## Negative-mode lipid profile of untreated human SW1990 pancreatic cancer cells

SW1990 is a human pancreatic ductal adenocarcinoma cell line. Untreated cells in logarithmic growth were washed, scraped and extracted with dichloromethane/methanol. Their lipids were measured by reverse-phase LC-MS/MS in negative ionization mode, which favours acidic and ethanolamine phospholipids and free fatty acids.

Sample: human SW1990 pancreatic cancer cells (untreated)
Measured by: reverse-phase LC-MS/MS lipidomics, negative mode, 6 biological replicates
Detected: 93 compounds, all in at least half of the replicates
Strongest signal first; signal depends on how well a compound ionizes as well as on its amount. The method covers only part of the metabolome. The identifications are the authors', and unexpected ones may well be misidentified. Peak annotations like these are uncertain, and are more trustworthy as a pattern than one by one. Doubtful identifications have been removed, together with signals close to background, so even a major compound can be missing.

{"Rank": 1, "Molecule": "PE 18:1_18:1"}
{"Rank": 2, "Molecule": "PE 18:0_18:1"}
{"Rank": 3, "Molecule": "PE O-16:1_20:4"}
{"Rank": 4, "Molecule": "PE 16:0_18:1"}
{"Rank": 5, "Molecule": "PE O-16:1_18:1"}
{"Rank": 6, "Molecule": "PC 18:1_18:1"}
{"Rank": 7, "Molecule": "PE 16:0_20:4"}
{"Rank": 8, "Molecule": "PE 18:1_18:2"}
{"Rank": 9, "Molecule": "PE O-18:2_20:4"}
{"Rank": 10, "Molecule": "PE 18:0_22:6"}
{"Rank": 11, "Molecule": "PE 18:1_22:5"}
{"Rank": 12, "Molecule": "PE 16:0_22:5"}
{"Rank": 13, "Molecule": "PE O-18:1_20:4"}
{"Rank": 14, "Molecule": "PE 18:1_22:6"}
{"Rank": 15, "Molecule": "PE 16:0_22:6"}
{"Rank": 16, "Molecule": "PE 18:0_20:4"}
{"Rank": 17, "Molecule": "PE O-18:2_18:1"}
{"Rank": 18, "Molecule": "PC 16:1_18:1"}
{"Rank": 19, "Molecule": "FA 18:1"}
{"Rank": 20, "Molecule": "PE O-18:1_22:5"}
{"Rank": 21, "Molecule": "PE 18:0_22:5"}
{"Rank": 22, "Molecule": "PS 18:0_18:1"}
{"Rank": 23, "Molecule": "Stearic acid"}
{"Rank": 24, "Molecule": "PS 16:0_18:1"}
{"Rank": 25, "Molecule": "PI 18:1_20:4"}
{"Rank": 26, "Molecule": "PE O-18:1_22:6"}
{"Rank": 27, "Molecule": "PS 18:1_18:1"}
{"Rank": 28, "Molecule": "PE 18:1_20:3"}
{"Rank": 29, "Molecule": "PS 18:0_22:5"}
{"Rank": 30, "Molecule": "PS 18:0_22:6"}
{"Rank": 31, "Molecule": "PC 18:1_18:2"}
{"Rank": 32, "Molecule": "PG 16:1_18:0"}
{"Rank": 33, "Molecule": "Palmitic acid"}
{"Rank": 34, "Molecule": "PE O-16:0_20:4"}
{"Rank": 35, "Molecule": "PS 18:1_20:4"}
{"Rank": 36, "Molecule": "PE O-16:0_18:1"}
{"Rank": 37, "Molecule": "PC 16:0_18:0"}
{"Rank": 38, "Molecule": "PA 18:1_18:1"}
{"Rank": 39, "Molecule": "PE 18:0_20:3"}
{"Rank": 40, "Molecule": "PA 16:0_18:1"}
{"Rank": 41, "Molecule": "PI 18:0_20:3"}
{"Rank": 42, "Molecule": "FA 20:1"}
{"Rank": 43, "Molecule": "Myristic acid"}
{"Rank": 44, "Molecule": "PI 16:0_16:0"}
{"Rank": 45, "Molecule": "PS 18:0_18:2"}
{"Rank": 46, "Molecule": "FA 24:1"}
{"Rank": 47, "Molecule": "PA 16:1_18:1"}
{"Rank": 48, "Molecule": "PE 18:0_22:4"}
{"Rank": 49, "Molecule": "FA 22:1"}
{"Rank": 50, "Molecule": "PS 18:0_20:3"}
{"Rank": 51, "Molecule": "PE O-17:1_20:4"}
{"Rank": 52, "Molecule": "PC 18:1_20:4"}
{"Rank": 53, "Molecule": "PA 16:0_16:0"}
{"Rank": 54, "Molecule": "Heptadecanoic acid"}
{"Rank": 55, "Molecule": "PA 18:0_20:3"}
{"Rank": 56, "Molecule": "LPG 18:1"}
{"Rank": 57, "Molecule": "PE O-18:0_22:5"}
{"Rank": 58, "Molecule": "PA 16:0_18:0"}
{"Rank": 59, "Molecule": "PC 18:0_20:3"}
{"Rank": 60, "Molecule": "Pentadecanoic acid"}
{"Rank": 61, "Molecule": "PC 18:0_20:4"}
{"Rank": 62, "Molecule": "PE O-18:0_20:4"}
{"Rank": 63, "Molecule": "FA 20:2"}
{"Rank": 64, "Molecule": "FA 16:1"}
{"Rank": 65, "Molecule": "FA 14:1"}
{"Rank": 66, "Molecule": "Lignoceric acid"}
{"Rank": 67, "Molecule": "FA 18:2"}
{"Rank": 68, "Molecule": "PA 18:1_18:2"}
{"Rank": 69, "Molecule": "CerP 18:1;O2/16:0"}
{"Rank": 70, "Molecule": "FA 22:5"}
{"Rank": 71, "Molecule": "FA 20:5"}
{"Rank": 72, "Molecule": "PE O-18:1_20:3"}
{"Rank": 73, "Molecule": "Arachidic acid"}
{"Rank": 74, "Molecule": "PC 14:0_18:0"}
{"Rank": 75, "Molecule": "Behenic acid"}
{"Rank": 76, "Molecule": "LPG 16:0"}
{"Rank": 77, "Molecule": "FA 22:4"}
{"Rank": 78, "Molecule": "PA 18:0_20:4"}
{"Rank": 79, "Molecule": "FA 20:3"}
{"Rank": 80, "Molecule": "PE O-18:0_22:4"}
{"Rank": 81, "Molecule": "LPI 18:0"}
{"Rank": 82, "Molecule": "PE O-17:1_18:2"}
{"Rank": 83, "Molecule": "LPS 18:0"}
{"Rank": 84, "Molecule": "LPS 18:1"}
{"Rank": 85, "Molecule": "LPI 18:1"}
{"Rank": 86, "Molecule": "FA 22:6"}
{"Rank": 87, "Molecule": "PA 16:0_20:4"}
{"Rank": 88, "Molecule": "LPA 16:0"}
{"Rank": 89, "Molecule": "LPG 18:0"}
{"Rank": 90, "Molecule": "FA 20:4"}
{"Rank": 91, "Molecule": "LPI 20:4"}
{"Rank": 92, "Molecule": "LPI 16:0"}
{"Rank": 93, "Molecule": "LPI 18:2"}

Diacyl and ether-linked phosphatidylethanolamines lead the list, with arachidonate- and docosahexaenoate-containing species well represented. Free fatty acids, phosphatidylserines, phosphatidylinositols and phosphatidic acids make up most of the remainder. Intensities depend on how well each class ionizes in negative mode, so they are not comparable across classes. The study describes three independent harvests per condition, so the six replicates likely include repeat measurements.